# Polar root exudate metabolites of field-grown cock's-foot (Dactylis glomerata)

Cock's-foot grass plants were grown for about three months in meadow and pasture plots in three German regions, carefully excavated, and washed free of soil. Their roots then exuded into pure water for two hours. The collected water was dried, silylated and analysed by untargeted gas chromatography–mass spectrometry.

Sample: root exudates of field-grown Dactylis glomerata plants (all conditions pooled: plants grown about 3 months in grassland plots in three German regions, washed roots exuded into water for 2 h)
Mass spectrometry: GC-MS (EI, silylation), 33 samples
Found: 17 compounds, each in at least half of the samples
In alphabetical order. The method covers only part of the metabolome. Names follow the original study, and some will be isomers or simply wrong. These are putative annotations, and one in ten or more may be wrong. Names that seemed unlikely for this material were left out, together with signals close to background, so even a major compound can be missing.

Adenine
Adenosine
beta-Alanine
Digalactosylglycerol
FA 18:2
GABA
Gluconic acid
Homoserine
Melibiose
Methionine
Ornithine or Citrulline
Phosphoenolpyruvic acid
Pinitol
Rhamnose
scyllo-Inositol
Shikimic acid
Tyrosine

Amino acids and related compounds (homoserine, methionine, tyrosine, GABA, beta-alanine, and ornithine or citrulline, which this method could not tell apart) feature prominently, together with sugars such as melibiose and rhamnose. Because the plants grew in non-sterile soil, rhizosphere microbes may have added to the exudate.